**Fecal cationic metabolites in mouse DSS colitis with and without a D-lactate-free probiotic**

C57BL/6J mice received 2% dextran sulfate sodium in drinking water for 5 days, then plain water for 5 days, to induce colitis. Two of the DSS groups were also gavaged daily with a cocktail of Lactobacillus rhamnosus GG and three Bifidobacterium strains that do not produce D-lactate, either from the start (preventive) or from day 5 (therapeutic). Feces from these groups and from untreated mice were taken on day 10 and profiled by targeted positive-mode HILIC mass spectrometry.

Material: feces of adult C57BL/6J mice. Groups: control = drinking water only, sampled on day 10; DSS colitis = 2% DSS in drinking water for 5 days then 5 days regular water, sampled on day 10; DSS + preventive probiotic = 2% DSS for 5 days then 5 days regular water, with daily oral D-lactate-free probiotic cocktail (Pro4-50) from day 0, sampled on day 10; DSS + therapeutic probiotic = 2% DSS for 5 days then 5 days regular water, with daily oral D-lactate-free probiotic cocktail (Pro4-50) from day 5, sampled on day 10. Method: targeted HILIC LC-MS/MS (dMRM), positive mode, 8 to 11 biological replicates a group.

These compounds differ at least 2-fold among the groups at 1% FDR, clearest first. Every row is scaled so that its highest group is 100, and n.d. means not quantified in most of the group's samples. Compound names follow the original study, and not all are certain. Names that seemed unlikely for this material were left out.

CAR 10:0: control = 14, DSS colitis = 100, DSS + preventive probiotic = 15, DSS + therapeutic probiotic = <1; Arginine: control = 4, DSS colitis = 100, DSS + preventive probiotic = 7, DSS + therapeutic probiotic = 10; Leucine: control = 6, DSS colitis = 100, DSS + preventive probiotic = 16, DSS + therapeutic probiotic = 14; Adenosine: control = 42, DSS colitis = 4, DSS + preventive probiotic = 99, DSS + therapeutic probiotic = 100; Phenylalanine: control = 7, DSS colitis = 100, DSS + preventive probiotic = 22, DSS + therapeutic probiotic = 19; Deoxyadenosine: control = 100, DSS colitis = 3, DSS + preventive probiotic = 66, DSS + therapeutic probiotic = 50; Valine: control = 9, DSS colitis = 100, DSS + preventive probiotic = 26, DSS + therapeutic probiotic = 20; Tryptophan: control = 10, DSS colitis = 100, DSS + preventive probiotic = 18, DSS + therapeutic probiotic = 14; Tyrosine: control = 11, DSS colitis = 100, DSS + preventive probiotic = 27, DSS + therapeutic probiotic = 22; Glutamine: control = 12, DSS colitis = 100, DSS + preventive probiotic = 19, DSS + therapeutic probiotic = 18; CAR 12:0: control = 33, DSS colitis = 100, DSS + preventive probiotic = 21, DSS + therapeutic probiotic = 12; Pipecolic acid: control = 28, DSS colitis = 6, DSS + preventive probiotic = 60, DSS + therapeutic probiotic = 100; Methionine: control = 16, DSS colitis = 100, DSS + preventive probiotic = 28, DSS + therapeutic probiotic = 21; Histidine: control = 23, DSS colitis = 100, DSS + preventive probiotic = 26, DSS + therapeutic probiotic = 22; Lysine: control = 19, DSS colitis = 100, DSS + preventive probiotic = 29, DSS + therapeutic probiotic = 26; 4-Acetamidobutanoic acid: control = 57, DSS colitis = 17, DSS + preventive probiotic = 66, DSS + therapeutic probiotic = 100; N6,N6,N6-Trimethyllysine: control = 35, DSS colitis = 100, DSS + preventive probiotic = 24, DSS + therapeutic probiotic = 26; Epinephrine: control = 100, DSS colitis = 22, DSS + preventive probiotic = 95, DSS + therapeutic probiotic = 84; Biotin: control = 87, DSS colitis = 20, DSS + preventive probiotic = 100, DSS + therapeutic probiotic = 63; NAD+: control = 100, DSS colitis = 12, DSS + preventive probiotic = 59, DSS + therapeutic probiotic = 56; Asparagine: control = 17, DSS colitis = 100, DSS + preventive probiotic = 14, DSS + therapeutic probiotic = 8; 5-Hydroxyindoleacetic acid: control = 89, DSS colitis = 22, DSS + preventive probiotic = 100, DSS + therapeutic probiotic = 95; Carnitine: control = 14, DSS colitis = 100, DSS + preventive probiotic = 34, DSS + therapeutic probiotic = 61; CAR 14:0: control = 64, DSS colitis = 100, DSS + preventive probiotic = 33, DSS + therapeutic probiotic = 23; Creatinine: control = 7, DSS colitis = 100, DSS + preventive probiotic = 7, DSS + therapeutic probiotic = 19; CAR 3:0: control = 5, DSS colitis = 88, DSS + preventive probiotic = 74, DSS + therapeutic probiotic = 100; Xanthosine: control = 19, DSS colitis = 14, DSS + preventive probiotic = 35, DSS + therapeutic probiotic = 100; Pantothenic acid: control = 100, DSS colitis = 23, DSS + preventive probiotic = 51, DSS + therapeutic probiotic = 45; CAR 2:0: control = 8, DSS colitis = 100, DSS + preventive probiotic = 26, DSS + therapeutic probiotic = 43; Carnosine: control = 36, DSS colitis = 100, DSS + preventive probiotic = 21, DSS + therapeutic probiotic = 22.
Alanine: control = 35, DSS colitis = 100, DSS + preventive probiotic = 49, DSS + therapeutic probiotic = 44; Anserine: control = 100, DSS colitis = 26, DSS + preventive probiotic = 29, DSS + therapeutic probiotic = 36; N-Acetylputrescine: control = 100, DSS colitis = 14, DSS + preventive probiotic = 40, DSS + therapeutic probiotic = 48; Glycine: control = 24, DSS colitis = 100, DSS + preventive probiotic = 44, DSS + therapeutic probiotic = 38; Thymine: control = 100, DSS colitis = 26, DSS + preventive probiotic = 94, DSS + therapeutic probiotic = 89; Isoleucine: control = 31, DSS colitis = 100, DSS + preventive probiotic = 38, DSS + therapeutic probiotic = 36; 4-Pyridoxic acid: control = 74, DSS colitis = 28, DSS + preventive probiotic = 100, DSS + therapeutic probiotic = 91; Hexose: control = 30, DSS colitis = 31, DSS + preventive probiotic = 53, DSS + therapeutic probiotic = 100; Serine: control = 31, DSS colitis = 100, DSS + preventive probiotic = 53, DSS + therapeutic probiotic = 46; N-Acetylasparagine: control = 100, DSS colitis = 26, DSS + preventive probiotic = 67, DSS + therapeutic probiotic = 57; N-Methylglutamic acid: control = 100, DSS colitis = 28, DSS + preventive probiotic = 64, DSS + therapeutic probiotic = 66; Trimethylamine: control = 20, DSS colitis = 100, DSS + preventive probiotic = 25, DSS + therapeutic probiotic = 49; Nicotinamide: control = 67, DSS colitis = 16, DSS + preventive probiotic = 100, DSS + therapeutic probiotic = 63; CAR 5:0: control = 14, DSS colitis = 100, DSS + preventive probiotic = 74, DSS + therapeutic probiotic = 64; Choline: control = 25, DSS colitis = 100, DSS + preventive probiotic = 42, DSS + therapeutic probiotic = 47; CAR 8:0: control = 28, DSS colitis = 100, DSS + preventive probiotic = 21, DSS + therapeutic probiotic = 28; Nicotinic acid: control = 100, DSS colitis = 35, DSS + preventive probiotic = 68, DSS + therapeutic probiotic = 87; N-Acetyllysine: control = 100, DSS colitis = 36, DSS + preventive probiotic = 49, DSS + therapeutic probiotic = 45; 5-Hydroxylysine: control = 100, DSS colitis = 56, DSS + preventive probiotic = 30, DSS + therapeutic probiotic = 33; Histidinol: control = 70, DSS colitis = 29, DSS + preventive probiotic = 87, DSS + therapeutic probiotic = 100; Putrescine: control = 100, DSS colitis = 90, DSS + preventive probiotic = 34, DSS + therapeutic probiotic = 69; Hypoxanthine: control = 49, DSS colitis = 45, DSS + preventive probiotic = 72, DSS + therapeutic probiotic = 100; beta-Alanine or Sarcosine: control = 100, DSS colitis = 38, DSS + preventive probiotic = 65, DSS + therapeutic probiotic = 65; 3-Methylhistamine: control = 90, DSS colitis = 45, DSS + preventive probiotic = 89, DSS + therapeutic probiotic = 100; Imidazoleacetic acid: control = 100, DSS colitis = 54, DSS + preventive probiotic = 50, DSS + therapeutic probiotic = 43; Riboflavin: control = 100, DSS colitis = 44, DSS + preventive probiotic = 63, DSS + therapeutic probiotic = 55; 5'-Methylthioadenosine: control = 82, DSS colitis = 46, DSS + preventive probiotic = 99, DSS + therapeutic probiotic = 100.

Free amino acids (arginine, leucine, phenylalanine, valine, tryptophan, tyrosine, glutamine) peak sharply in mice given DSS alone. This fits leakage of blood and protein and loss of microbial uptake in the inflamed colon. NAD+, deoxyadenosine, adenosine and pantothenic acid are lowest in that group. The probiotic groups lie closer to the controls, except that adenosine rises well above control levels in them.